**LPC**

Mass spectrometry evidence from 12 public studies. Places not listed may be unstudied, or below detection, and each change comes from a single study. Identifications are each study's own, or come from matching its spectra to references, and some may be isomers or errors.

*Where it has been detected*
• blood serum (Homo sapiens) [2 studies]
• cultured cells (Coscinodiscus granii) [1 study]
• cultured cells (Coscinodiscus granii with Lagenisma coscinodisci) [1 study]
• liver (Homo sapiens) [1 study]
• blood plasma (Homo sapiens) [1 study]
• bronchoalveolar lavage fluid (Homo sapiens) [1 study]
• kidney (Homo sapiens) [1 study]
• cecal contents (Mus musculus) [1 study]
• cerebral cortex (Mus musculus) [1 study]
• hippocampus (Mus musculus) [1 study]
• biceps femoris muscle (Sus scrofa) [1 study]
• colon contents (Sus scrofa) [1 study]

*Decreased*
• ccRCC tumour vs adjacent normal kidney [surgically resected human kidney tissue from clear cell renal cell carcinoma patients]: 6x (n=11)